== Cholesterol and cardiolipins in erythropoietin-producing CHO DXB11 cells ==

These are DXB11 Chinese hamster ovary cells engineered to secrete erythropoietin. They were grown in suspension with 8 mM glutamine and 0.19 µM methotrexate, a dihydrofolate reductase inhibitor that maintains selection for the amplified transgene. Cholesterol and the mitochondrial phospholipid cardiolipin were measured by reversed-phase LC-MS in extracts of washed cells.

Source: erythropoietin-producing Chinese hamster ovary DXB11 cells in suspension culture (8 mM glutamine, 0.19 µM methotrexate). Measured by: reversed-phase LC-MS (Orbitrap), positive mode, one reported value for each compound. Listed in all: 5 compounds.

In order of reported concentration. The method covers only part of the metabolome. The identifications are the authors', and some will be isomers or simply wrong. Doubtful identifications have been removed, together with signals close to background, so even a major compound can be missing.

1. Cholesterol
2. CL 70:4
3. CL 72:4
4. CL 68:4
5. CL 68:3

The assay targets only cholesterol and cardiolipin, so the ranking does not describe other membrane lipids. Cardiolipins of 70 and 72 total carbons with four double bonds are the most prominent members of that class here.